Title: Metabolites of log-phase Schizosaccharomyces pombe cells in nitrogen-containing medium (positive-ion HILIC LC-MS)

Wild-type haploid fission yeast (strain 972 h-) was grown at 26 °C in EMM2 minimal medium, with ammonium chloride as the nitrogen source. Cells were sampled in log phase, just before the medium was switched to one lacking nitrogen. They were collected by filtration and quenched in cold methanol, and polar metabolites were measured by hydrophilic-interaction chromatography with Orbitrap mass spectrometry in positive ion mode. Identities were confirmed against authentic standards by mass and retention time.

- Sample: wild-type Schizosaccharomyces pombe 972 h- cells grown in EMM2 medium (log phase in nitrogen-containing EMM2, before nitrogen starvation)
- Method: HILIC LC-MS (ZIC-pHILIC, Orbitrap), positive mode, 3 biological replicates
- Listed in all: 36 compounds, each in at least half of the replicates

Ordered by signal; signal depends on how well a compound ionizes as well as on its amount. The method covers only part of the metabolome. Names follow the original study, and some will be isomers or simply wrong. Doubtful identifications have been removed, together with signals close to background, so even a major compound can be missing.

Glycerophosphocholine; NAD+; Arginine; Glutathione disulfide; Citrulline; S-Adenosylhomocysteine; Histidine; Phenylalanine; Ophthalmic acid; Glutamic acid; Adenosine; Tyrosine.
Glutamine; N-Acetylarginine; 1-Methylguanosine; 1-Methyladenosine; Pantothenic acid; Saccharopine; S-Adenosylmethionine; Tryptophan; Adenine; Biotin; NADH; FAD.
Riboflavin; Acetyl-CoA; Aspartic acid; Cytidine; CDP-choline; Dimethyllysine; Trimethyllysine; Ergothioneine; HMG-CoA; 4-Guanidinobutanoic acid; Methionine; Thiamine.

Alongside cofactors such as NAD+, S-adenosylmethionine and FAD, the list holds arginine and its relatives citrulline and N-acetylarginine, and saccharopine, the fungal intermediate of lysine synthesis. Methylated nucleosides such as 1-methyladenosine and 1-methylguanosine are also present, as is ergothioneine, which fission yeast makes itself. Peak intensities also depend on how well each compound ionizes, so the ranking is only a rough guide to relative amounts.